**Epiandrosterone sulfate**

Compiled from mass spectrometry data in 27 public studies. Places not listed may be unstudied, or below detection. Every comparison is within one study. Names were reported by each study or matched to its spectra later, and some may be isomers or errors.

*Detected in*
• blood plasma (Homo sapiens): 16 studies
• blood serum (Homo sapiens): 8 studies
• urine (Homo sapiens): 4 studies
• skin (Homo sapiens): 1 study
• feces (Homo sapiens): 1 study
• blood plasma (Homo sapiens with Trypanosoma brucei): 1 study

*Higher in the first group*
• acute GvHD onset vs no GvHD, both after allogeneic stem cell transplant [EDTA blood plasma of adults]: 2.4-fold (n=12)
• transplant recipients at acute GvHD onset vs healthy sibling donors [EDTA blood plasma of adults]: 2.3-fold (n=12)

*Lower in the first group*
• transplant recipients at acute GVHD onset vs healthy sibling donors [human EDTA blood plasma from adults in HLA-identical sibling stem cell transplant pairs]: 3.6-fold (n=26)